PS 42:5

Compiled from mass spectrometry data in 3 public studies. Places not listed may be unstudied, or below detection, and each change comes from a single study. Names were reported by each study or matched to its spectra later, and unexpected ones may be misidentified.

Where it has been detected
* esophageal squamous cell carcinoma cells (Homo sapiens) — 1 study
* cerebral cortex (Mus musculus) — 1 study
* ovary (Mytilus edulis) — 1 study
* testis (Mytilus edulis) — 1 study

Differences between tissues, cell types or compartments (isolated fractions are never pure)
* ovary vs testis — Mytilus edulis — 2.9x lower (n=43)